Lipid species in liver microsomes of juvenile male Atlantic cod (Gadus morhua)

Juvenile male Atlantic cod were given two injections of the solvent alone (dimethyl sulfoxide in teleost saline), four days apart, and were sampled a week after the second injection. Microsomes, the membrane fraction rich in endoplasmic reticulum, were isolated from the liver by differential centrifugation. Their lipids were measured by flow-injection high-resolution mass spectrometry against internal standards. Cod stores most of its body fat in a very large, oily liver.

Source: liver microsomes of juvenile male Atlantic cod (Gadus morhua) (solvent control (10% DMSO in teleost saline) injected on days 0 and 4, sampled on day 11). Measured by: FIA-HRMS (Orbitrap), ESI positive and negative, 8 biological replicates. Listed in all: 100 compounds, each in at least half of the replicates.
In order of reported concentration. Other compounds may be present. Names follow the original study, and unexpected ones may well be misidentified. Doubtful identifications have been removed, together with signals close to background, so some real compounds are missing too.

  PC 36:3
  PC 38:6
  PC 34:2
  PC 36:5
  PC 38:7
  TG 52:2
  PC 40:7
  TG 50:1
  PC 34:1
  TG 50:2
  PC 38:4
  TG 54:6
  PC 36:6
  TG 52:3
  TG 56:7
  PC 40:8
  PC 40:3
  TG 54:2
  PC 34:3
  TG 52:1
  PC 36:4
  TG 48:1
  TG 54:7
  PE 40:6
  TG 50:3
  PE 38:6
  PC 38:5
  TG 52:6
  TG 52:4
  TG 56:2
  TG 56:6
  TG 54:3
  TG 58:8
  TG 52:5
  PE 40:5
  TG 56:3
  TG 56:8
  TG 54:5
  TG 54:8
  TG 54:4
  TG 58:7
  PI 38:4
  TG 48:2
  TG 54:1
  TG 50:4
  TG 60:8
  PC 38:3
  TG 58:9
  TG 58:6
  PC 40:6
  TG 60:7
  PE 38:5
  TG 50:5
  TG 58:10
  TG 62:8
  TG 56:10
  TG 46:1
  PS 40:6
  TG 58:2
  PC 40:9
  TG 56:9
  PC 42:7
  TG 58:11
  PC 32:1
  PI 38:5
  PE 42:6
  TG 52:7
  PE 40:7
  TG 58:3
  PC 42:11
  PC 34:5
  TG 56:4
  PE 36:5
  TG 48:3
  PI 40:6
  PI 34:1
  PI 38:6
  PS 38:6
  PC 32:2
  PS 42:7
  PI 40:3
  PE 38:7
  TG 46:2
  PE 36:1
  PS 40:7
  PI 40:7
  PI 32:1
  PI 36:2
  PI 36:4
  PI 34:2
  PI 40:5
  PE 36:2
  PE 40:8
  PE 38:4
  PI 36:5
  PI 38:7
  PS 38:5
  PI 40:8
  PI 32:0
  PI 40:4

Phosphatidylcholines and triacylglycerols fill most of the top ranks, and many of the phospholipids have highly unsaturated sum compositions such as PC 38:6, PC 40:7 and PC 40:8. These fit the docosahexaenoic and eicosapentaenoic acid chains typical of marine fish membranes. Without chromatography only sum compositions are resolved, and the triacylglycerols may partly come from lipid droplets that carry over into the microsomal pellet from this fat-laden liver.